# LPC P-18:1

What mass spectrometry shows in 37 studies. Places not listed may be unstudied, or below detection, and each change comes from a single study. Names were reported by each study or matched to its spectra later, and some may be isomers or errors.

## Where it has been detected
blood serum (Rattus norvegicus) | 5 studies
blood serum (Homo sapiens) | 3 studies
liver (Mus musculus) | 3 studies
blood plasma (Homo sapiens) | 2 studies
blood plasma (Mus musculus) | 2 studies
heart (Mus musculus) | 2 studies
blood plasma (Bos taurus) | 1 study
epidermis (Epinephelus fuscoguttatus x Epinephelus lanceolatus) | 1 study
colorectal tumor (Homo sapiens) | 1 study
HEK293T cells (Homo sapiens) | 1 study
skeletal muscle (Homo sapiens) | 1 study
heart left ventricle (Homo sapiens) | 1 study
left atrial appendage (Homo sapiens) | 1 study
follicular fluid (Homo sapiens) | 1 study
tumor-associated macrophages (Mus musculus) | 1 study
gastrocnemius muscle (Mus musculus) | 1 study
blood serum (Mus musculus) | 1 study
BV-2 cells (Mus musculus) | 1 study
feces (Mus musculus) | 1 study
brain (Mus musculus) | 1 study
colorectal tumor (Mus musculus) | 1 study
brown adipose tissue (Mus musculus) | 1 study
hippocampus (Rattus norvegicus) | 1 study
blood serum (Sus scrofa) | 1 study
bone marrow adipose tissue (Sus scrofa) | 1 study
mesenteric adipose tissue (Sus scrofa) | 1 study
epicardial adipose tissue (Sus scrofa) | 1 study
omental adipose tissue (Sus scrofa) | 1 study
intermuscular adipose tissue (Sus scrofa) | 1 study
mammary adipose tissue (Sus scrofa) | 1 study

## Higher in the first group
blood plasma of adult humans; steroid-induced ONFH stage I/II vs healthy controls: 2.5x (n=10)
blood plasma of adult humans; steroid-induced ONFH stage III/IV vs healthy controls: 1.9x (n=19)
blood plasma of adult humans; traumatic ONFH stage I/II vs healthy controls: 1.9x (n=13)
blood plasma of adult humans; traumatic ONFH stage III/IV vs healthy controls: 1.9x (n=32)

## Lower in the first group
heart of mice; Taz knockout vs wild type, both on control chow: 8.3x (n=6)
hippocampus of male Sprague-Dawley rats; Buyang Huanwu decoction vs untreated, both after middle cerebral artery occlusion: 2.7x (n=8)

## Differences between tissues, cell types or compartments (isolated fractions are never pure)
Sus scrofa; greater omental vs abdominal subcutaneous adipose tissue, wild type: 4.8x higher (n=3)